Title: Positive-mode lipid species in whole yellow mealworm (Tenebrio molitor) larvae reared on wheat bran

Yellow mealworm (Tenebrio molitor) larvae were fed standard wheat bran for 12 weeks as the control group of a trial comparing diets of different protein content. Each sample was a pool of about 30 fasted whole larvae from a single rearing tray. Lipids were extracted with MTBE and methanol and quantified by targeted LC-MS/MS with internal standards. This list covers the classes detected in positive ion mode, mainly triacylglycerols, phosphatidylcholines, lysophospholipids and acylcarnitines.

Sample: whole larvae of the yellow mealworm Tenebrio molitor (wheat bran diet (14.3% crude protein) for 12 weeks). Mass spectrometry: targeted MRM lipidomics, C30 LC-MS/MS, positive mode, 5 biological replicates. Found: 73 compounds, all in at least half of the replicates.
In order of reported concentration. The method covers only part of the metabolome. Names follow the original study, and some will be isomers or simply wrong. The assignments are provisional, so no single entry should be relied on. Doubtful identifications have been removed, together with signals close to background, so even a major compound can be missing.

1. TG 16:0_18:1_18:2
2. TG 16:1_18:1_18:2
3. TG 16:0_16:1_18:1
4. TG 16:0_18:1_18:1
5. PC 16:0_18:2
6. TG 16:0_18:2_18:2
7. TG 18:1_18:1_18:2
8. TG 16:0_16:1_18:2
9. TG 16:1_16:1_18:2
10. TG 18:0_18:1_18:2
11. TG 16:1_16:1_18:1
12. TG 18:1_18:1_18:1
13. TG 18:1_18:2_18:2
14. TG 16:0_18:0_18:1
15. TG 14:0_18:0_18:2
16. TG 16:1_18:1_18:1
17. TG 16:0_16:0_18:1
18. TG 18:1_18:2_18:3
19. PC 16:0_18:1
20. TG 16:0_18:2_18:3
21. TG 18:0_18:1_18:1
22. TG 16:0_16:1_16:1
23. TG 14:0_16:1_18:1
24. TG 14:0_18:2_18:2
25. TG 18:2_18:2_18:3
26. TG 14:0_16:1_18:2
27. TG 14:0_16:0_18:2
28. TG 14:0_16:0_18:1
29. TG 16:1_18:2_18:3
30. TG 14:0_16:0_16:1
31. TG 14:0_18:2_18:3
32. PC 18:0_18:2
33. TG 16:0_16:1_18:3
34. TG 14:0_18:0_18:1
35. TG 16:1_18:2_18:2
36. TG 18:0_18:0_18:1
37. LPE 18:2
38. TG 16:0_18:0_18:0
39. LPC 18:2
40. PC 18:0_18:1
41. PC 16:1_18:2
42. PC 18:2_18:3
43. Coenzyme Q9
44. PC 16:0_18:3
45. PC 14:0_18:2
46. LPC 18:1
47. TG 16:0_16:0_18:0
48. MG 18:2
49. LPE 18:0
50. LPE 16:0
51. TG 16:0_16:0_16:0
52. LPE 18:1
53. LPC 16:0
54. TG 14:0_16:0_16:0
55. LPC 18:0
56. PC 16:0_18:0
57. TG 14:0_14:0_16:0
58. PC 18:0_18:0
59. LPC 18:3
60. CAR 2:0
61. LPC 16:1
62. LPC 14:0
63. CAR 18:2
64. CAR 16:0
65. CAR 18:1
66. CAR 18:0
67. Carnitine
68. CAR 14:0
69. CAR 16:1
70. CAR 4:0
71. CAR 3:0
72. CAR 14:1
73. CAR 12:0

Triacylglycerols built from palmitic (16:0), palmitoleic (16:1), oleic (18:1) and linoleic (18:2) acids fill most of the top of the list, consistent with the large fat-body energy stores of mealworm larvae. PC 16:0_18:2 is the most abundant phosphatidylcholine. Free carnitine and acylcarnitines are detected only at trace levels.